Title: Serum metabolites in female Jining Grey goats from birth to six months (negative-ion LC-MS)

Female Jining Grey goats were sampled at 1, 60, 120 and 180 days of age. They were raised together under identical environmental and nutritional conditions, with free access to feed and water. Over this period kids move from colostrum and milk to solid feed, and the rumen and its microbial community develop. Serum metabolites were measured by untargeted reverse-phase LC-MS in negative ion mode.

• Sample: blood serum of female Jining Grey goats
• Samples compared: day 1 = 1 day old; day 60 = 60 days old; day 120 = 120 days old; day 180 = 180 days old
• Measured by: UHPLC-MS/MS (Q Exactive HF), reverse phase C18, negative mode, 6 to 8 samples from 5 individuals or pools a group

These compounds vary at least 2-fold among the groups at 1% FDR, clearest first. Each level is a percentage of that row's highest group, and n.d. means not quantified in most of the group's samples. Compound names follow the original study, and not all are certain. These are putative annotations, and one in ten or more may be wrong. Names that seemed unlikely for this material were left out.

Cholic acid: day 1 = <1, day 60 = 2, day 120 = 7, day 180 = 100; Phenylpyruvic acid: day 1 = 6, day 60 = 43, day 120 = 100, day 180 = 92; Deoxycholic acid: day 1 = <1, day 60 = 19, day 120 = 13, day 180 = 100; 4-Hydroxybenzoic acid: day 1 = 7, day 60 = 27, day 120 = 69, day 180 = 100; 12,13-DiHOME: day 1 = 3, day 60 = 4, day 120 = 100, day 180 = 41; Capric acid: day 1 = 100, day 60 = 14, day 120 = 8, day 180 = 5; Phenylacetylglutamine: day 1 = 14, day 60 = 24, day 120 = 64, day 180 = 100; 2'-Deoxyinosine: day 1 = 8, day 60 = 55, day 120 = 100, day 180 = 100; Threonine: day 1 = 100, day 60 = 42, day 120 = 25, day 180 = 21; Azelaic acid: day 1 = 16, day 60 = 56, day 120 = 89, day 180 = 100; Hydroxyproline: day 1 = 22, day 60 = 41, day 120 = 100, day 180 = 99; Cortisol: day 1 = 34, day 60 = 13, day 120 = 27, day 180 = 100; Arachidic acid: day 1 = 26, day 60 = 38, day 120 = 94, day 180 = 100; Cysteine: day 1 = 100, day 60 = 60, day 120 = 39, day 180 = 26; Adipic acid: day 1 = 25, day 60 = 43, day 120 = 100, day 180 = 77; Isovalerylglycine: day 1 = 26, day 60 = 69, day 120 = 100, day 180 = 67; Suberic acid: day 1 = 30, day 60 = 42, day 120 = 100, day 180 = 76; Citric acid: day 1 = 34, day 60 = 49, day 120 = 100, day 180 = 87.

Capric acid, threonine and cysteine are highest on day 1 and decline steadily with age. Capric acid is a medium-chain fatty acid that is characteristic of goat milk fat. Cholic acid, the secondary bile acid deoxycholic acid and phenylacetylglutamine rise towards 180 days, consistent with a maturing diet and gut microbiota, although the day-1 samples also reflect colostrum feeding. The runs in each group are repeat analyses of serum from five goats per age, not independent animals.